Title: Forebrain metabolites of mice after chronic ethanol feeding compared with pair-fed controls (positive mode)

Adult male C57BL/6J mice were pair-fed Lieber-DeCarli liquid diets for eight weeks. In one group, ethanol supplied 36% of calories, and from week six these mice also received ethanol by gavage (5 g/kg) twice weekly. The control diet was isocaloric, with carbohydrate in place of ethanol. Brains without the cerebellum and brainstem were analysed by reverse-phase LC-MS in positive ion mode.

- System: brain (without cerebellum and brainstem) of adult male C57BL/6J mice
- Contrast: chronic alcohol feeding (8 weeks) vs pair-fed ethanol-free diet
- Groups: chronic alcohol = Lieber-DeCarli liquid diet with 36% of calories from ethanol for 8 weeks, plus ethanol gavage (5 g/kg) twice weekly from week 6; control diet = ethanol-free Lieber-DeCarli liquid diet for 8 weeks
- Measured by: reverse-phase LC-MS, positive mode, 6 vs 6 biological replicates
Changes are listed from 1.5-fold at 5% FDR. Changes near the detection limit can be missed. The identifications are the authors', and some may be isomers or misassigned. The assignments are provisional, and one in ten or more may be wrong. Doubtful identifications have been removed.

Of 109 compounds tested, 2 were higher and 1 lower in “chronic alcohol” than in “control diet”.

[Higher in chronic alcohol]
compound	factor	consistent_replicates	q
LPE 18:2	2.2-fold	6/6	0.03
LPC 18:2	1.9-fold	6/6	0.0008

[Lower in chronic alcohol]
compound	factor	consistent_replicates	q
Pantothenic acid	1.8-fold	6/6	0.0008

Three metabolites pass the test. Two lysophospholipids that carry linoleic acid (18:2) are higher after ethanol, while pantothenic acid (vitamin B5) is lower. The two diets differ in carbohydrate as well as ethanol, so nutritional effects cannot be fully separated from those of alcohol.